## CL 16:1_16:1_18:1_18:1

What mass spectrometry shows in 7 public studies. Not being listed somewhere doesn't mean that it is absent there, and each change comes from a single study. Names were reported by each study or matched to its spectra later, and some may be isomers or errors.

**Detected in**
• cultured cells (Candida albicans) | 1 study
• cultured cells (Escherichia coli) | 1 study
• cortical organoids (Homo sapiens) | 1 study
• HepG2 cells (Homo sapiens) | 1 study
• retina (Mus musculus) | 1 study
• cultured cells (Mycolicibacterium smegmatis) | 1 study

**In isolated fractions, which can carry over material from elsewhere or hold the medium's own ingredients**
• flight muscle, mitochondria (Drosophila melanogaster) | 1 study